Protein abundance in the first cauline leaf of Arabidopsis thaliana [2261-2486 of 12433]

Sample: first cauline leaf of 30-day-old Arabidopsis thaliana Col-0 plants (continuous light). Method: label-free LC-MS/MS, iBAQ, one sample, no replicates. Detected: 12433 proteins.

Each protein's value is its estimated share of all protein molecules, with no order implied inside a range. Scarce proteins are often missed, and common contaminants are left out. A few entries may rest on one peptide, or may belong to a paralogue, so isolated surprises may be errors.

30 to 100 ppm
gene_name	name
AATP1	ADP,ATP carrier protein 1, chloroplastic
ABA2	Xanthoxin dehydrogenase
ACBP4	Acyl-CoA-binding domain-containing protein 4
AGD5	ADP-ribosylation factor GTPase-activating protein AGD5
AHA2	ATPase 2, plasma membrane-type
AKR4C10	Aldo-keto reductase family 4 member C10
ALDH3I1	Aldehyde dehydrogenase family 3 member I1, chloroplastic
ALS	Acetolactate synthase, chloroplastic
ANN2	Annexin D2
AP1M2	AP-1 complex subunit mu-2
AP4M	AP-4 complex subunit mu
APK2	Adenylyl-sulfate kinase 2, chloroplastic
APX6	Putative L-ascorbate peroxidase 6
ARA1	L-arabinokinase
ARPN	Basic blue protein
ASNAP2	Alpha-soluble NSF attachment protein 2
At1g09490	NAD-dependent epimerase/dehydratase domain-containing protein
At1g10310	NADPH-dependent pterin aldehyde reductase
At1g11360	UspA domain-containing protein
At1g13470	(thale cress) hypothetical protein
At1g19450	Sugar transporter ERD6-like 4
At1g21770	Acyl-CoA N-acyltransferases (NAT) superfamily protein
At1g29040	50S ribosomal protein L34
At1g43190	Polypyrimidine tract-binding protein homolog 3
At1g44820	At1g44820
At1g52730	Serine-threonine kinase receptor-associated protein
At1g54220	Dihydrolipoyllysine-residue acetyltransferase component 3 of pyruvate dehydrogenase complex, mitochondrial
At1g56000	FAD/NAD(P)-binding oxidoreductase family protein
At1g60000	AT1G60000 protein
At1g68300	(thale cress) hypothetical protein
At1g69460	Transmembrane emp24 domain-containing protein p24delta10
At1g76140	Prolyl endopeptidase
At1g77670	At1g77670
At1g79010	NADH dehydrogenase [ubiquinone] iron-sulfur protein 8-A, mitochondrial
At2g16940	At2g16940
At2g18770	Signal recognition particle receptor subunit beta
At2g20760	Clathrin light chain 1
At2g21385	Uncharacterized protein
At2g33590	CRL1
At2g34200	Uncharacterized protein At2g34200
At2g34250	AT2G34250 protein
At2g41040	Uncharacterized methyltransferase At2g41040, chloroplastic
At2g42770	Expressed protein
At2g44760	Dihydroorotate dehydrogenase (DUF3598)
At2g44790	Uclacyanin-2
At2g47970	NPL4-like protein 2
At3g02760	Histidine--tRNA ligase, cytoplasmic
At3g02880	Probable inactive receptor kinase At3g02880
At3g07230	Wound-induced basic protein
At3g07680	Transmembrane emp24 domain-containing protein p24beta2
AT3G08600	
At3g14920	Peptide N-acetyl-beta-D-glucosaminyl asparaginase amidase A N-terminal domain-containing protein
At3g50390	At3g50390
At3g60340	Palmitoyl-protein thioesterase 1
At3g60440	Phosphoglycerate mutase family protein
AT3G61540	
At4g00585	Transmembrane protein
At4g02860	Uncharacterized protein At4g02860
At4g13350	Uncharacterized protein AT4g13350
AT4G17100	
At4g18030	Probable methyltransferase PMT14
At4g18253	Receptor Serine/Threonine kinase-like protein
At4g26210	Copia-like retroelement pol polyprotein
At4g28740	LOW PSII ACCUMULATION-like protein
AT4G29260	
At4g34920	Phosphatidylinositol-specific phospholipase C X domain-containing protein
At4g35785	RNA-binding (RRM/RBD/RNP motifs) family protein
AT4G38350	
At5g04710	aspartyl aminopeptidase
At5g04885	Uncharacterized protein At5g04885
At5g10730	NAD(P)-binding domain-containing protein
AT5G16550	
At5g19860	Uncharacterized protein
At5g20140	(thale cress) hypothetical protein
AT5G25757	
At5g36230	ARM repeat superfamily protein
At5g42850	Thioredoxin-like protein Clot
At5g45950	GDSL esterase/lipase At5g45950
At5g57330	glucose-6-phosphate 1-epimerase
At5g58770	Dehydrodolichyl diphosphate synthase 2
ATARFC1	
ATP4	ATP synthase protein MI25
AXR1	NEDD8-activating enzyme E1 regulatory subunit AXR1
BASS2	Sodium/pyruvate cotransporter BASS2, chloroplastic
BGAL9	Beta-galactosidase 9
BIG5	Brefeldin A-inhibited guanine nucleotide-exchange protein 5
BRN1	RNA-binding protein BRN1
CAR7	Protein C2-DOMAIN ABA-RELATED 7
CBSCBSPB4	
CCB3	Protein COFACTOR ASSEMBLY OF COMPLEX C SUBUNIT B CCB3, chloroplastic
CDA1	Cytidine deaminase 1
CER2	Protein ECERIFERUM 2
CFIS2	Pre-mRNA cleavage factor Im 25 kDa subunit 2
CHLG	Chlorophyll synthase, chloroplastic
CHUP1	Protein CHUP1, chloroplastic
CML10	Calmodulin-like protein 10
COPT6	Copper transporter 6
COR47	Dehydrin COR47
CRTISO	Prolycopene isomerase, chloroplastic
CXE4	Probable carboxylesterase 4, mitochondrial
CYS6	Cysteine proteinase inhibitor 6
DELTA-OAT	Ornithine aminotransferase, mitochondrial
DHDPS2	4-hydroxy-tetrahydrodipicolinate synthase 2, chloroplastic
DHNAT1	1,4-dihydroxy-2-naphthoyl-CoA thioesterase 1
DHS1	Phospho-2-dehydro-3-deoxyheptonate aldolase 1, chloroplastic
DIR6	Dirigent protein 6
DLD	D-lactate dehydrogenase [cytochrome], mitochondrial
DRG1	Developmentally-regulated G-protein 1
DRP1C	Phragmoplastin DRP1C
DWF5	7-dehydrocholesterol reductase
EBM	Mannosylglycoprotein endo-beta-mannosidase
ECR1	NEDD8-activating enzyme E1 catalytic subunit
EIF2B	Eukaryotic translation initiation factor 2 subunit beta
ENODL9	Early nodulin-like protein 9
EXLA1	Expansin-like A1
EXO	Protein EXORDIUM
EXPA4	Expansin-A4
FAHD1	Oxaloacetate tautomerase FAHD1, mitochondrial
FBA4	Fructose-bisphosphate aldolase 4, cytosolic
FC2	Ferrochelatase-2, chloroplastic
FKFBP	6-phosphofructo-2-kinase/fructose-2,6-bisphosphatase
FLA18	Fasciclin-like arabinogalactan protein 18
FLN2	Fructokinase-like 2, chloroplastic
FMOGS-OX1	Flavin-containing monooxygenase FMO GS-OX1
FTIP4	FT-interacting protein 4
FTRA1	Ferredoxin-thioredoxin reductase subunit A1, chloroplastic
FTSH11	ATP-dependent zinc metalloprotease FTSH 11, chloroplastic/mitochondrial
FZL	Probable transmembrane GTPase FZO-like, chloroplastic
GLTP1	Glycolipid transfer protein 1
GSTU17	Glutathione S-transferase U17
HDA14	Histone deacetylase 14, chloroplastic
HGO	Homogentisate 1,2-dioxygenase
HIR1	Hypersensitive-induced response protein 1
HIR4	Hypersensitive-induced response protein 4
HOP1	Hsp70-Hsp90 organizing protein 1
ISCA	Iron-sulfur assembly protein IscA, chloroplastic
ISU1	Iron-sulfur cluster assembly protein 1
JAL16	Jacalin-related lectin 16
LKHA4	Leucine aminopeptidase
LSF2	Phosphoglucan phosphatase LSF2, chloroplastic
MAGO	Protein mago nashi homolog
MAP1D	Methionine aminopeptidase 1D, chloroplastic/mitochondrial
MBD11	Methyl-CpG-binding domain-containing protein 11
MCCA	Methylcrotonoyl-CoA carboxylase subunit alpha, mitochondrial
MPPalpha2	Probable mitochondrial-processing peptidase subunit alpha-2, chloroplastic/mitochondrial
MTX1	Mitochondrial outer membrane import complex protein METAXIN
NCA1	Protein NCA1
ND1	NADH-ubiquinone oxidoreductase chain 1
NFYB2	Nuclear transcription factor Y subunit B-2
NFYC1	Nuclear transcription factor Y subunit C-1
NIFU4	NifU-like protein 4, mitochondrial
NOP56	
NUDT14	Nudix hydrolase 14, chloroplastic
OEP80	Outer envelope protein 80, chloroplastic
OR	Protein ORANGE, chloroplastic
OVA5	Lysine--tRNA ligase, chloroplastic/mitochondrial
OVA9	Glutamine--tRNA ligase, cytoplasmic
P5CSA	Delta-1-pyrroline-5-carboxylate synthase A
PAT	Bifunctional aspartate aminotransferase and glutamate/aspartate-prephenate aminotransferase
PCK1	Phosphoenolpyruvate carboxykinase (ATP) 1
PDX2	Probable pyridoxal 5'-phosphate synthase subunit PDX2
PFD2	Prefoldin subunit 2
PHT2-1	Inorganic phosphate transporter 2-1, chloroplastic
PKP3	Plastidial pyruvate kinase 3, chloroplastic
PME35	Probable pectinesterase/pectinesterase inhibitor 35
PME61	Probable pectinesterase/pectinesterase inhibitor 61
PP2AA2	Serine/threonine-protein phosphatase 2A 65 kDa regulatory subunit A beta isoform
PP2AA3	Serine/threonine-protein phosphatase 2A 65 kDa regulatory subunit A gamma isoform
PRFB1	Peptide chain release factor PrfB1, chloroplastic
PRP19A	Pre-mRNA-processing factor 19 homolog 1
PSAT2	Phosphoserine aminotransferase 2, chloroplastic
PSP	Phosphoserine phosphatase, chloroplastic
PSRP5	Large ribosomal subunit protein cL37
PUX4	Plant UBX domain-containing protein 4
PYRB	Aspartate carbamoyltransferase, chloroplastic
RABB1B	Ras-related protein RABB1b
RABF2B	Ras-related protein RABF2b
RAE1	Protein RAE1
RBSK	Ribokinase
RE	Protein RETICULATA, chloroplastic
RGP1	UDP-arabinopyranose mutase 1
RHIP1	RGS1-HXK1-interacting protein 1
RHON1	Rho-N domain-containing protein 1, chloroplastic
RPL13D	Large ribosomal subunit protein eL13x
RPL27AC	Large ribosomal subunit protein uL15x
RPL35B	Large ribosomal subunit protein uL29y
RPL36A	Large ribosomal subunit protein eL36z
RPN5A	26S proteasome non-ATPase regulatory subunit 12 homolog A
RZ1A	Glycine-rich RNA-binding protein RZ1A
SAR1B	Small COPII coat GTPase SAR1B
SCPL11	Serine carboxypeptidase-like 11
SCPL24	Serine carboxypeptidase 24
SCPL29	Serine carboxypeptidase-like 29
SCPL49	Serine carboxypeptidase-like 49
SEC8	Exocyst complex component SEC8
SKP1B	SKP1-like protein 1B
SMT1	Cycloartenol-C-24-methyltransferase
SSL12	Protein STRICTOSIDINE SYNTHASE-LIKE 12
SSL9	Protein STRICTOSIDINE SYNTHASE-LIKE 9
SUC2	Sucrose transport protein SUC2
SYP22	Syntaxin-22
TATA	Sec-independent protein translocase protein TATA, chloroplastic
THIM	Hydroxyethylthiazole kinase
TIC32	Short-chain dehydrogenase TIC 32, chloroplastic
TIF4A-2	Eukaryotic initiation factor 4A-2
TMN1	Transmembrane 9 superfamily member 1
TPK1	Thiamine pyrophosphokinase 1
TSBtype2	
TSN2	Ribonuclease TUDOR 2
TUBB7	Tubulin beta-7 chain
U2AF65A	Splicing factor U2af large subunit A
UBP14	Ubiquitin carboxyl-terminal hydrolase 14
UGLYAH	(S)-ureidoglycine aminohydrolase
UGT71B7	UDP-glycosyltransferase 71B7
UGT71C4	Flavonol 3-O-glucosyltransferase UGT71C4
UGT74D1	UDP-glycosyltransferase 74D1
UGT74F2	UDP-glycosyltransferase 74F2
UGT78D1	Flavonol-3-O-rhamnosyltransferase
UGT84A3	UDP-glycosyltransferase 84A3
UGT89A2	UDP-glycosyltransferase 89A2
VIK	Serine/threonine-protein kinase VIK
VPS26B	Vacuolar protein sorting-associated protein 26B
VTE6	Protein VTE6, chloroplastic
WLIM1	LIM domain-containing protein WLIM1
XPO1	Protein EXPORTIN 1A
YCF54	Protein YCF54, chloroplastic